7-Ketocholesterol

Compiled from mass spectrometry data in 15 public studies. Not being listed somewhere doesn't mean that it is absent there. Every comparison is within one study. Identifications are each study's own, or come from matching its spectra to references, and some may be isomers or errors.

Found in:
feces (Homo sapiens) — 4 studies
blood serum (Homo sapiens) — 2 studies
colostrum (Homo sapiens) — 1 study
diabetic foot ulcer (Homo sapiens with Staphylococcus aureus) — 1 study
meconium (Homo sapiens) — 1 study
blood serum (Mus musculus) — 1 study
feces (Mus musculus) — 1 study
lung (Mus musculus) — 1 study
colonic contents (Mus musculus) — 1 study
anterior cortex (Mus musculus) — 1 study
cerebellum (Mus musculus) — 1 study
diencephalon (Mus musculus) — 1 study
midbrain (Mus musculus) — 1 study
olfactory bulb (Mus musculus) — 1 study
pons (Mus musculus) — 1 study
posterior cortex (Mus musculus) — 1 study
abdominal aorta (Oryctolagus cuniculus) — 1 study